## Cer 34:1;O2

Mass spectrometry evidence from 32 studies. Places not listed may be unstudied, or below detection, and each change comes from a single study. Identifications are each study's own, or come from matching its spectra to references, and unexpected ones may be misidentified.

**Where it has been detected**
* blood serum (Homo sapiens): 4 studies
* blood serum (Mus musculus): 4 studies
* blood plasma (Homo sapiens): 2 studies
* liver (Mus musculus): 2 studies
* jejunal mucosa (Anas platyrhynchos): 1 study
* skin (Anas platyrhynchos): 1 study
* liver (Aquarana catesbeiana): 1 study
* milk (Bos taurus): 1 study
* skeletal muscle (Homo sapiens): 1 study
* heart left ventricle (Homo sapiens): 1 study
* breast milk (Homo sapiens): 1 study
* THP-1 macrophages (Homo sapiens): 1 study
* esophageal squamous cell carcinoma cells (Homo sapiens): 1 study
* brain organoids (Homo sapiens): 1 study
* monocyte-derived macrophages (Homo sapiens with Mycobacterium tuberculosis): 1 study
* gastrocnemius muscle (Mus musculus): 1 study
* colon contents (Mus musculus): 1 study
* C2C12 cells (Mus musculus): 1 study
* heart (Mus musculus): 1 study
* inner ear (Mus musculus): 1 study
* brown adipose tissue (Mus musculus): 1 study
* longissimus dorsi muscle (Ovis aries): 1 study
* skeletal muscle satellite cells (Ovis aries): 1 study
* intestine (Seriola dumerili): 1 study
* biceps femoris muscle (Sus scrofa): 1 study

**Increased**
* intratracheal LPS (8 h) vs saline, in serum of male C57BL/6 mice: 4x (n=5)

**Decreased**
* Taz knockout vs wild type, both on control chow, in heart of mice: 4.1x (n=6)